**Fecal metabolites of low-reproductive-potential sows at farrowing (negative-mode LC-MS)**

Fresh feces were collected on the day of farrowing from sows classed as having low reproductive potential and profiled by untargeted reversed-phase LC-MS in negative ion mode. Negative mode favours acidic compounds such as fatty acids, bile acids and organic acids. Pig feces contain undigested dietary material, host secretions and the products of a dense gut microbial community.

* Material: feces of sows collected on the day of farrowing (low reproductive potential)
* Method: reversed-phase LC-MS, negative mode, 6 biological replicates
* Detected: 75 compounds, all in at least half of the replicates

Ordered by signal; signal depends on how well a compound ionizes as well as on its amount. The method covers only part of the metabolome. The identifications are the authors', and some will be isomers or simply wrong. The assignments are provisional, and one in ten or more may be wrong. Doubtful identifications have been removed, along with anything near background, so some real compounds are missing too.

Pentadecanoic acid; Oleic acid; Palmitic acid; FA 18:2; 10-Hydroxystearic acid; Isolithocholic acid; Deoxycholic acid; Stearic acid; Heptadecanoic acid; Azelaic acid; Succinic acid; Butyric acid; Leucine; Enterolactone; 2-Hydroxyisocaproic acid; 9,10-DiHOME; Phenylalanine; 9,12,13-TriHOME; 3-Hydroxyhexadecanoic acid; LPC 16:0; LPE 16:0; Xanthine; Malic acid; Equol; 11-Eicosenoic acid; 13-HODE; Uracil; Tyrosine.
LPC 18:2; 3,7-Dihydroxy-12-oxocholanoic acid; Phenyllactic acid; 9,10-Dihydroxystearic acid; 9,10,13-Trihydroxystearic acid; Glutaric acid; 3-Hydroxybutyric acid; Ferulic acid; Dihydroferulic acid; Tryptophan; 3-Hydroxymyristic acid; Hypoxanthine; beta-Alanine; LPC 18:1; Glycine; 3-Methyl-2-oxovaleric acid; LPE 18:0; LPE 18:1; Glutamic acid; Xylose; Adenine; Methionine; Pyroglutamic acid; Phosphate; LPE 18:2; myo-Inositol; 3-Hydroxydodecanoic acid; Indole-3-propionic acid.
2-Hydroxyphenylacetic acid; 4-Pyridoxic acid; p-Cresol sulfate; Isocitric acid; Fucose; Pantothenic acid; Urocanic acid; 4-Hydroxybenzoic acid; Protocatechuic acid; Guanine; Citrulline; Indole-3-acetic acid; Ile-Pro; Thymidine; 5-Phenylvaleric acid; Aspartic acid; 4-Acetamidobutanoic acid; Glucuronic acid; Kynurenic acid.

Long-chain fatty acids such as pentadecanoic, oleic, palmitic and linoleic (FA 18:2) acid lead the list, together with 10-hydroxystearic acid, which gut bacteria form by hydrating oleic acid. Deoxycholic and isolithocholic acid are secondary bile acids made by bacterial modification of host bile acids, and equol and enterolactone are microbial products of dietary soy isoflavones and plant lignans. Ionization efficiency differs greatly between compounds, so intensity ranks are not a direct measure of relative amounts.